**Sphingomyelins, ceramides and acylglycerols in synaptic junctions from the brains of standard-housed C57BL/6J mice**

Synaptic junctions are detergent-resistant complexes of pre- and postsynaptic membrane with the cleft between them, isolated from brain by subcellular fractionation. The mice were kept in standard cages and served as controls for an environmental-enrichment study. Lipids were measured by direct-infusion shotgun mass spectrometry in positive mode; this page covers sphingomyelins, ceramides, diacylglycerols and triacylglycerols. Species are given as total acyl-chain carbons and double bonds.

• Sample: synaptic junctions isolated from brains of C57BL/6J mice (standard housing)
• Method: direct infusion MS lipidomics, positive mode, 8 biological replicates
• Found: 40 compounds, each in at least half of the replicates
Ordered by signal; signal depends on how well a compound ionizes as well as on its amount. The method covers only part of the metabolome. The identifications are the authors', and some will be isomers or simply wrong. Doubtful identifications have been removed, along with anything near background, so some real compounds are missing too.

• SM 36:1
• DG 38:4
• SM 36:2
• Cer 36:2
• SM 38:1
• DG 34:1
• DG 36:4
• SM 34:1
• TG 54:6
• TG 56:7
• TG 48:0
• DG 38:5
• DG 32:0
• TG 52:2
• TG 52:1
• DG 38:6
• TG 50:0
• Cer 38:1
• TG 54:4
• TG 56:6
• SM 42:2
• DG 40:6
• DG 34:0
• SM 40:1
• DG 36:2
• DG 36:1
• SM 40:2
• TG 52:4
• TG 60:10
• TG 56:4
• TG 50:2
• TG 52:3
• TG 54:2
• TG 48:1
• DG 40:4
• TG 58:10
• DG 34:2
• DG 32:1
• Cer 42:2
• DG 40:5

SM 36:1 gives by far the largest signal, followed by the polyunsaturated diacylglycerol DG 38:4. Very-long-chain sphingomyelins and polyunsaturated triacylglycerols such as TG 58:10 and TG 60:10 are minor.